# Metabolite differences between roots and leaves of Camellia lanceoleosa

This comparison contrasts roots with leaves of Camellia lanceoleosa, a wild diploid species in the oil-camellia section Oleifera. Both organs were freeze-dried, extracted in aqueous methanol and profiled by widely targeted LC-MS/MS. Because these are two different organs rather than a treatment, the differences reflect normal tissue specialization.

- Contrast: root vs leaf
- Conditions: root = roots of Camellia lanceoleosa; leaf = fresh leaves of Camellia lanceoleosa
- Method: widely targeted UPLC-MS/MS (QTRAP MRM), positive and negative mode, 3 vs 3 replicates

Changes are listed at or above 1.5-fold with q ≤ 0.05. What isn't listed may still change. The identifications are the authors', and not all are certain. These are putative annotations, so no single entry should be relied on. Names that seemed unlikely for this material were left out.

Of 48 compounds tested, 19 were higher and 17 lower in “root” than in “leaf”.

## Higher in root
LPE 18:2: 27x, 3/3 agree, q=2e-06; Lauric acid: 15x, 3/3 agree, q=0.0001; LPC 18:2: 9.9x, 3/3 agree, q=2e-05; LPE 18:1: 6.6x, 3/3 agree, q=0.0001; LPE 16:0: 5.9x, 3/3 agree, q=7e-05; Cadaverine: 5.5x, 3/3 agree, q=0.01; LPC 18:1: 4.3x, 3/3 agree, q=0.0002; Myristic acid: 4.2x, 3/3 agree, q=7e-05; MG 18:2: 4.1x, 3/3 agree, q=7e-05; 9-HODE: 3.5x, 3/3 agree, q=0.0006; 13-HODE: 3.3x, 3/3 agree, q=0.0006; LPE 18:0: 3.3x, 3/3 agree, q=0.0006; LPC 18:3: 3.3x, 3/3 agree, q=0.0005; LPC 14:0: 3.1x, 3/3 agree, q=0.007; LPE 18:3: 2.5x, 3/3 agree, q=0.02; LPC 16:0: 2.3x, 3/3 agree, q=0.002; Linoleic acid: 2.1x, 3/3 agree, q=0.01; 9,10,13-TriHOME: 1.8x, 3/3 agree, q=0.008; Palmitic acid: 1.7x, 3/3 agree, q=0.006.

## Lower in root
Gallocatechin: 1500x, 3/3 agree, q=2e-06; Avicularin: 600x, 3/3 agree, q=2e-05; Guaijaverin: 400x, 3/3 agree, q=7e-05; Quercitrin: 270x, 3/3 agree, q=1e-06; Myricetin 3-galactoside: 210x, 3/3 agree, q=2e-06; Myricetin: 75x, 2/2 agree, q=0.0003; Camelliaside A: 46x, 3/3 agree, q=2e-06; Afzelechin: 24x, 3/3 agree, q=0.003; Taxifolin: 5.8x, 3/3 agree, q=0.003; Quercetin: 4x, 3/3 agree, q=0.001; p-Coumaroylputrescine: 3.5x, 3/3 agree, q=0.02; Naringenin chalcone: 3x, 3/3 agree, q=0.01; Spermine: 2.2x, 3/3 agree, q=0.001; MG 18:1: 1.6x, 3/3 agree, q=0.02; alpha-Linolenic acid (tentative): 1.5x, 3/3 agree, q=0.008.

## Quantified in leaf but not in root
Afzelin: 3/3 replicates; Myricetin 3-glucoside: 3/3 replicates.

Leaves carry far more flavonol glycosides (avicularin, guaijaverin, quercitrin, myricetin glycosides) and gallocatechin than roots, and afzelin and myricetin 3-glucoside were not detected in roots. Roots are instead higher in lysophospholipids such as LPE 18:2 and LPC 18:2, and in free lauric and myristic acids.